## Leaf metabolites of high-DBP-accumulating choysum (Brassica rapa var. parachinensis) grown in DBP-contaminated versus uncontaminated soil

Choysum of the variety Huaguan, which takes up comparatively large amounts of di-n-butyl phthalate (DBP) into its leaves, was grown in pots of soil spiked with DBP or in uncontaminated soil. DBP is a common phthalate plasticizer that enters crops from contaminated farmland. Leaves were harvested after 45 days in the pots and profiled by untargeted reverse-phase liquid chromatography–mass spectrometry in positive ion mode.

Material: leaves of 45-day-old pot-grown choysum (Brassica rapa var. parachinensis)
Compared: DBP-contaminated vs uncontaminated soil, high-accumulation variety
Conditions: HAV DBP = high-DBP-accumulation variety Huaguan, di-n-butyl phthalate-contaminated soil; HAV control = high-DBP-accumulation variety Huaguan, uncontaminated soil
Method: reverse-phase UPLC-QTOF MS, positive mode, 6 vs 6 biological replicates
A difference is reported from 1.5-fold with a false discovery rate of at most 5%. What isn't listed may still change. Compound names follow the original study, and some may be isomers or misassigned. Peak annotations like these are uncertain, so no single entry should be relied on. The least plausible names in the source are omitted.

Of 10 compounds compared, none was higher and 3 lower in “HAV DBP” than in “HAV control”.

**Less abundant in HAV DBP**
LPC 18:3  2.6×, q=0.03
DG 18:1_18:3  1.6×, q=0.02
LPE 18:3  1.6×, q=0.008

The three lipids listed as falling in contaminated soil each carry an 18:3 (linolenoyl) chain: a lysophosphatidylcholine, a lysophosphatidylethanolamine and a diacylglycerol. Their decreases are modest, about 1.6- to 2.6-fold.